**Metabolites detected in human feces from adults with functional constipation (LC-MS, positive ion mode)**

Stool samples came from adults with functional constipation, defined by the Rome IV criteria, who took part in a placebo-controlled trial of the probiotic Lactiplantibacillus plantarum Probio87. Samples from both arms, taken before, after eight weeks of intake and at follow-up, are considered together here. Metabolites were profiled by reverse-phase liquid chromatography with high-resolution mass spectrometry in positive ion mode. This mode favours amino acids, amines, carnitines and similar basic or neutral compounds.

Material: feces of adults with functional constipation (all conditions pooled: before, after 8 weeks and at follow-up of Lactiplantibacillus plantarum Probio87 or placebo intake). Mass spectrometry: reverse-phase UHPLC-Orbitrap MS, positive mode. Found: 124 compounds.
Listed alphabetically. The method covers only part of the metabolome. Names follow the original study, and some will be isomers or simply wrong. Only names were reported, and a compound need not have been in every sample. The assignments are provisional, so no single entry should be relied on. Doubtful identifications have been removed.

- 1-Methylhistidine
- 12-Ketolithocholic acid
- 3-Methylindole
- 5-Hydroxyindoleacetic acid
- Adenosine
- Agmatine
- Ala-Leu
- Ala-Trp
- AMP
- Arg-Asp
- Arg-Gln
- Arg-Gly
- Arg-Phe
- Arg-Ser
- Arg-Thr
- Arginine
- Asn-Pro
- Asn-Thr
- Asp-Phe
- Asp-Pro
- Asp-Trp
- Asp-Val
- Asparagine
- Caffeic acid
- Caffeine
- CAR 14:0
- CAR 16:0
- CAR 16:1
- CAR 18:0
- CAR 18:1
- Carnitine
- Choline
- Citrulline
- Cyclo(Phe-Pro)
- Cyclo(Pro-Val)
- Cytidine
- Deoxyadenosine
- Deoxycytidine
- Diaminopimelic acid
- Dihydrodaidzein
- Equol
- FA 20:1
- FA 20:2
- FA 20:4
- GABA
- gamma-Glu-Leu
- Gln-Lys
- Glu-Lys
- Glu-Pro
- Glu-Thr
- Glutamine
- Glutaminylglutamic acid
- Gly-Gln
- Gly-Pro
- Gly-Trp
- Gly-Val
- Glycerophosphocholine
- Glycochenodeoxycholic acid
- Guanosine
- Hercynine
- His-Ala
- His-Pro
- Histamine
- Ile-Pro
- Indole
- Indole-3-acetic acid
- Indole-3-propionic acid
- Indolelactic acid
- Kynurenic acid
- Kynurenine
- Leu-Phe
- Leu-Thr
- Linoleic acid
- LPC 16:0
- LPC 18:0
- LPC 18:2
- Lys-Lys
- Lys-Phe
- Lys-Pro
- Lys-Val
- Lysine
- Met-Pro
- Methionine
- Methionine sulfoxide
- MG 16:0
- MG 18:0
- MG 18:1
- MG 18:2
- N-Acetylglucosamine
- Oleoyl ethanolamide
- Ornithine
- Palmitoleic acid
- Palmitoylethanolamide
- Phe-Asn
- Phe-Phe
- Phe-Pro
- Phenylalanine
- Picolinic acid
- Pro-Tyr
- Proline
- Ser-Pro
- Ser-Val
- Spermidine
- Sphinganine
- Sphingosine
- Stearoyl ethanolamide
- Taurine
- Thr-Lys
- Thr-Pro
- Thr-Trp
- Thr-Tyr
- Thr-Val
- Threonine
- Tryptophan
- Tyrosine
- Urocanic acid
- Val-Asp
- Val-His
- Val-Lys
- Val-Phe
- Val-Pro
- Val-Tyr
- Val-Val
- Valine

Several tryptophan derivatives made by gut bacteria are detected, including indole, 3-methylindole (skatole), indole-3-propionic acid, indole-3-acetic acid and indolelactic acid. The daidzein metabolites dihydrodaidzein and equol also point to microbial processing of dietary soy isoflavones. Diaminopimelic acid, a component of bacterial cell walls, is among the names as well.